Title: Neopterin

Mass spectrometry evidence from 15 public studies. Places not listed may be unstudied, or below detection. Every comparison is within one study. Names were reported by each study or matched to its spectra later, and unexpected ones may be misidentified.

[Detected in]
- urine (Homo sapiens) | 7 studies
- ovary (Capra hircus) | 1 study
- feces (Homo sapiens) | 1 study
- cerebrospinal fluid (Homo sapiens) | 1 study
- monocytes (Homo sapiens) | 1 study
- cerebrospinal fluid (Homo sapiens with Trypanosoma brucei) | 1 study
- blood plasma (Homo sapiens) | 1 study
- hepatopancreas (Penaeus vannamei) | 1 study
- cultured cells (microbial community) | 1 study

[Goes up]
- chronic kidney disease vs healthy [human urine]: 2.8× (n=9)